Metabolites in serum of 1-day-old female Jining Grey goats (negative-ion LC-MS)

Blood was drawn from the jugular vein of female Jining Grey goat kids one day after birth. The kids were kept under the same housing and feeding conditions as older animals in the same study. Serum was extracted with 80% aqueous methanol and analysed by reverse-phase liquid chromatography and high-resolution mass spectrometry in negative ion mode. Compounds were identified by matching against spectral databases.

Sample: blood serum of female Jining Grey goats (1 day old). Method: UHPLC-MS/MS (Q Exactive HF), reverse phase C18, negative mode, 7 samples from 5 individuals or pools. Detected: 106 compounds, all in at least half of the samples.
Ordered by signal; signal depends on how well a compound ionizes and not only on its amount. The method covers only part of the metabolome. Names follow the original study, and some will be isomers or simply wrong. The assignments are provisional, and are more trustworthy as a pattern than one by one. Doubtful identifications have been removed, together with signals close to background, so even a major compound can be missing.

• Taurochenodeoxycholic acid
• LPC 16:0
• LPC 18:1
• Arachidonic acid
• LPC 18:0
• Palmitic acid
• Ketoleucine
• LPC 20:4
• PC 18:0_20:4
• Stearic acid
• LPC 14:0
• PC 18:0_18:2
• LPC 18:2
• PC 16:0_18:1
• LPE 18:1
• LPC 16:1
• LPE 18:2
• PC 18:1_20:4
• LPC 22:5
• Dihomo-gamma-linolenic acid
• Docosahexaenoic acid
• LPE 20:4
• LPC 17:0
• Citric acid
• Adrenic acid
• Glycocholic acid
• LPC 22:6
• LPC 18:3
• LPE 18:0
• PC 16:0_22:5
• LPC 20:3
• Cholesterol sulfate
• Guanosine
• LPE 16:0
• Myristic acid
• PC 18:0_22:5
• 3-Hydroxybutyric acid
• Fructose
• LPC 20:5
• Thymidine
• FA 20:2
• LPE 22:6
• Pseudouridine
• 12,13-DiHOME
• Threonic acid
• PE 18:0_20:4
• FA 20:1
• Isoleucine
• Indolelactic acid
• Methionine sulfoxide
• Cholic acid
• Taurine
• Cortisol
• Uridine
• PC 18:0_20:3
• Uric acid
• PE O-16:1_20:4
• 2-Hydroxy-3-methylbutyric acid
• Malic acid
• PC O-16:0/20:4
• Pentadecanoic acid
• Gluconic acid
• PC 16:0_20:4
• Xanthine
• Threonine
• Chenodeoxycholic acid
• Ornithine
• Isobutyrylglycine
• Citrulline
• Lauric acid
• Serine
• Isovalerylglycine
• FA 24:1
• Ribose
• Azelaic acid
• Hydroxyproline
• Acetylglycine
• Tiglylglycine
• N2,N2-Dimethylguanosine
• 2-Hydroxycaproic acid
• Cysteine
• PC 16:0_16:0
• cis-Aconitic acid
• Xanthosine
• Allantoin
• Phenylpyruvic acid
• Adipic acid
• Homovanillic acid
• Suberic acid
• Arachidic acid
• 2-Aminoadipic acid
• Capric acid
• Deoxycholic acid
• 13-HODE
• 4-Hydroxybenzoic acid
• Ethylmalonic acid
• PE 18:0_22:5
• MG 18:1
• Kynurenic acid
• PE 16:0_22:5
• 2'-Deoxyinosine
• 4-Hydroxyhippuric acid
• N-Acetyltyrosine
• Corticosterone
• Isovaleric acid
• Phenylacetylglutamine

Lysophosphatidylcholines, free fatty acids such as arachidonic and palmitic acid, and phosphatidylcholines make up most of the strongest signals. Taurochenodeoxycholic acid gives the most intense single peak; bile acids in ruminants are mainly conjugated with taurine. Signal intensity in negative mode depends strongly on how well each compound ionizes, so the ranking reflects detectability as much as amount. The runs are repeat analyses of serum from five goats, not independent animals.